**PS 32:1**

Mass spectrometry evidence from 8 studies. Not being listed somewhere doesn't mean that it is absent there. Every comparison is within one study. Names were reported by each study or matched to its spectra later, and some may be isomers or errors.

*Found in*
  cultured cells (Saccharomyces cerevisiae) [3 studies]
  esophageal squamous cell carcinoma cells (Homo sapiens) [1 study]
  OVCAR-8 cells (Homo sapiens) [1 study]
  monocyte-derived macrophages (Homo sapiens with Mycobacterium tuberculosis) [1 study]
  cultured cells (Schizosaccharomyces pombe) [1 study]

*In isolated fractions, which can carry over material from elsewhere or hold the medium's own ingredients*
  flight muscle, mitochondria (Drosophila melanogaster) [1 study]

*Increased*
  Schizosaccharomyces pombe cells; cwh43 G753R mutant vs wild type: 1.6-fold (n=4)
  mitochondria isolated from flight muscle of adult Drosophila melanogaster (5 days post-eclosion); muscle PSS overexpression vs driver control: 5.8-fold (n=3)